Title: Metabolites identified in serum of obese and calorie-restricted mice by negative-mode LC-MS

Serum was collected from mice made obese on a high-fat diet and from mice placed on a calorie-restricted dietary intervention, part of a study of how diet-driven changes in gut microbes affect fatty liver disease. The study focuses on 5-hydroxyindoleacetic acid, the main breakdown product of serotonin, which it proposes activates the liver's pregnane X receptor, a nuclear receptor that senses foreign and endogenous small molecules. Metabolites were separated by reverse-phase chromatography and identified in negative ion mode from spectral matches, pooling samples from both diets.

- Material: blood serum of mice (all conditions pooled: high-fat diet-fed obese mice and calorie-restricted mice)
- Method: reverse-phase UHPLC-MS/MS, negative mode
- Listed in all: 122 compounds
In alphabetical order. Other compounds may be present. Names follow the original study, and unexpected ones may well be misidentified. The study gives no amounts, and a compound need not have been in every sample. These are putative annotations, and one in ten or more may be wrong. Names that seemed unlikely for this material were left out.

- 12alpha-Hydroxy-3-oxo-5beta-cholanoic acid
- 2-Hydroxy-3-methylbutyric acid
- 2-Hydroxybutyric acid
- 2-Hydroxyphenylacetic acid
- 2-Oxoadipic acid
- 2-Oxoglutaric acid
- 3,7-Dihydroxycholanoic acid
- 3-Methyl-2-oxovaleric acid
- 3-Oxocholic acid
- 4-Ethylphenyl sulfate
- 4-Hydroxyphenylacetic acid
- 4-Pyridoxic acid
- 5-Hydroxyindoleacetic acid
- 5-Hydroxytryptophan
- 5-Methyltetrahydrofolic acid
- 9-HODE
- Allantoin
- Anthranilic acid
- Ascorbic acid
- Azelaic acid
- beta-Alanine
- Butyrylglycine
- Cer 18:1;O2/16:0
- Cer 18:1;O2/22:0
- Cer 18:1;O2/24:1
- Citric acid
- Citrulline
- Creatine
- Cysteine-glutathione disulfide
- Daidzein 7-O-glucuronide
- Deoxycholic acid
- Deoxyuridine
- gamma-Glu-Phe
- Glu-Phe
- Gluconic acid
- Glucose
- Glutamic acid
- Glutamine
- Glutaric acid
- Gly-Hyp
- Glyceric acid
- Glycerol 3-phosphate
- Hexadecanedioic acid
- Hexanoylglycine
- Hippuric acid
- Histidine
- Hydroxyphenyllactic acid
- Indole-3-acetic acid
- Indolelactic acid
- Indoxyl sulfate
- Inosine
- Isocitric acid
- Isovalerylglycine
- Ketoleucine
- Leu-Glu
- LPA 18:1
- LPC 15:0
- LPC 18:1
- LPC 18:2
- LPC 18:3
- LPC 20:0
- LPC 20:4
- LPC 22:0
- LPC 22:5
- LPC O-16:0
- LPC O-18:0
- LPC P-16:0
- LPE 16:0
- LPE 16:1
- LPE 17:0
- LPE 18:0
- LPE 18:1
- LPE 18:2
- LPE 20:3
- LPE 20:5
- LPE 22:4
- LPE 22:5
- LPE P-18:0
- LPE P-18:1
- Malic acid
- Malonic acid
- Methylmalonic acid
- N-Acetylaspartic acid
- N-Acetylglutamic acid
- N-Acetylleucine
- N-Acetylmethionine
- N-Acetylneuraminic acid
- N-Acetylphenylalanine
- N-Acetyltyrosine
- N-Acetylvaline
- N-Glycolylneuraminic acid
- Orotic acid
- p-Cresol sulfate
- Pantothenic acid
- PC 16:0_18:2
- PC O-16:0_22:6
- PE 16:0_18:1
- PE 16:0_22:6
- PE 18:0_18:2
- PE P-18:0/20:4
- Phenylacetylglutamine
- Phenylalanine
- Phenyllactic acid
- Phenylpyruvic acid
- PI 18:0_18:2
- Sebacic acid
- SM 18:1;O2/16:0
- SM 18:1;O2/18:0
- SM 18:1;O2/24:1
- Suberic acid
- Succinic acid
- Taurohyocholic acid
- Threonic acid
- Threonine
- Thymidine
- Tryptophan
- Tyrosine
- Uric acid
- Uridine
- Xanthine
- Xanthosine
- Xanthurenic acid

Many of the identified compounds are made or modified by gut bacteria, among them indoxyl sulfate, p-cresol sulfate, 4-ethylphenyl sulfate, hippuric acid, phenylacetylglutamine and the secondary bile acid deoxycholic acid. Daidzein 7-O-glucuronide reflects soy isoflavones in the feed. The list names compounds only and carries no information on how much of each is present.